Phenolic metabolites annotated in in vitro shoot cultures of black poplar (Populus nigra)

Shoots of black poplar were grown in vitro from axillary buds on Murashige and Skoog medium with a cytokinin and an auxin, either in Magenta vessels or in RITA temporary immersion bioreactors, where the shoots are briefly flooded with liquid medium at set intervals. Freeze-dried shoots were extracted in aqueous ethanol and profiled by reverse-phase liquid chromatography with high-resolution tandem mass spectrometry in negative ion mode. Compounds were annotated from accurate mass and fragmentation spectra against standards, spectral libraries and the literature.

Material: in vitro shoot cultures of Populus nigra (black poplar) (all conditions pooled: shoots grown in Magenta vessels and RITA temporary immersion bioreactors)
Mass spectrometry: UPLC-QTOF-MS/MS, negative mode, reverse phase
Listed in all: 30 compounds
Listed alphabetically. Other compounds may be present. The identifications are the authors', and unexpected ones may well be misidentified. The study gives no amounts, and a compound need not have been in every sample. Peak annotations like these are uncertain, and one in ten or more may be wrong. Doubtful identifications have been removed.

4-Hydroxycinnamic acid; 5-Caffeoylquinic acid; Caffeic acid; Caffeic acid hexoside; Catechin; Coumaric acid O-glucoside; Dihydroxybenzoic acid hexoside; Epicatechin; Ferulic acid O-hexoside; Grandidentatin A; Grandidentoside; Homaloside D; Hyperoside; Isograndidentatin A; Isoquercitrin; Isorhamnetin hexoside; Kaempferol rutinoside; Nigracin.
Pinostrobin hexoside; Pinostrobin pentoside hexoside; Populin; Populoside; Populoside B; Procyanidin B; Procyanidin B1; Procyanidin B3; Rutin; Salicin; Salicortin; Trichocarposide.

The list spans the main phenolic classes of poplar: salicinoids such as salicin, salicortin, populin, nigracin, populoside and trichocarposide; the flavan-3-ols catechin and epicatechin with procyanidin dimers; quercetin, kaempferol and isorhamnetin glycosides; and hydroxycinnamic acids and their hexosides. Many of these names are putative annotations based on spectral matching, not confirmation with authentic standards. The list combines shoots from both culture systems and carries no amounts.